# Human red blood cell fraction metabolites at midday versus early morning during an extended overnight fast

Blood from adult volunteers was drawn at 9:00 after an overnight fast and again at 13:00 without breakfast. A gentle low-speed spin separated the red cell fraction, which was quenched in cold methanol and analysed by hydrophilic-interaction LC-MS in negative ion mode. Signals were normalized to added internal standards.

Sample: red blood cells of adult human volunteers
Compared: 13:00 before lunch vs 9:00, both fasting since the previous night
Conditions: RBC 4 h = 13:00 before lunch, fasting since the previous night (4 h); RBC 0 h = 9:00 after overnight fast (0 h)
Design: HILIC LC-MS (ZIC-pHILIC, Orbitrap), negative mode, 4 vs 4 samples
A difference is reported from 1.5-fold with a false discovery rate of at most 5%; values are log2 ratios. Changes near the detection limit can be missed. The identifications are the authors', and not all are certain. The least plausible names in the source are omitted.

Of 47 compounds tested, none was higher and 1 lower in “RBC 4 h” than in “RBC 0 h”.

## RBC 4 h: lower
Name,Log2 ratio,Same direction in
Glycochenodeoxycholic acid,-1.7,4/4

Glycochenodeoxycholic acid, a conjugated bile acid, is lower at midday. Bile acids circulate mainly in plasma, and a low-speed spin leaves some plasma among the packed cells. This change most likely reflects trapped plasma rather than the red cells themselves.